TG 18:2_36:3

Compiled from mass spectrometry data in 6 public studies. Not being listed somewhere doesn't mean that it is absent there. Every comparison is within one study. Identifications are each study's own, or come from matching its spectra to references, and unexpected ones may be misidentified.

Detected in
- N/TERT-1 cells (Homo sapiens) [1 study]
- 786-O xenograft tumor (Homo sapiens with Mus musculus) [1 study]
- blood serum (Homo sapiens) [1 study]
- blood plasma (Homo sapiens) [1 study]
- breast cancer cell lines (Homo sapiens) [1 study]
- EO771 cells (Mus musculus) [1 study]

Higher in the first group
- acute COVID-19 (at hospital admission) vs healthy controls [EDTA blood plasma of adults]: 1.8x (n=28)
- 6 months after COVID-19 hospitalization vs healthy controls [EDTA blood plasma of adults]: 1.6x (n=28)